== Serum metabolites of nitroglycerin-induced migraine rats with and without Mongolian Medicine Zhennaoshu Therapy ==

Male Sprague-Dawley rats were given nitroglycerin, a nitric oxide donor that dilates cranial vessels and sensitizes the trigeminal pain pathway, to model migraine. One group then received Mongolian Medicine Zhennaoshu Therapy, a traditional Mongolian medicine intervention, and its serum is compared with that of untreated migraine-model rats. Serum was profiled by untargeted reversed-phase LC-MS in positive ion mode.

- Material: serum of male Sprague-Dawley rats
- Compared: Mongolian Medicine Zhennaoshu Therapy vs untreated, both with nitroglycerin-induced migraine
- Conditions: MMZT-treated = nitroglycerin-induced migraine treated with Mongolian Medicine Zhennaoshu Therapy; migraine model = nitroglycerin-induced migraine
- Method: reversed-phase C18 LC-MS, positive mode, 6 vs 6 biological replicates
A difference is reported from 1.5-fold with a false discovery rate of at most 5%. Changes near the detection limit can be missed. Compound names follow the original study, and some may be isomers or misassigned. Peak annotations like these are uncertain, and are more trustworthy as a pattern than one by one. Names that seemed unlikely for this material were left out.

Of 42 compounds tested, 2 were higher and none lower in “MMZT-treated” than in “migraine model”.

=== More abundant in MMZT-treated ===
Corticosterone: 2.8-fold, 6/6 agree, q=0.04; 12,13-DiHOME: 1.7-fold, 6/6 agree, q=0.03.

Corticosterone, the main glucocorticoid in rats, is higher in treated animals. It rises quickly with handling stress and varies with time of day, so part of the difference may come from the treatment procedure or the timing of sampling. 12,13-DiHOME, a diol made from linoleic acid through cytochrome P450 epoxidation followed by soluble epoxide hydrolase, is also higher.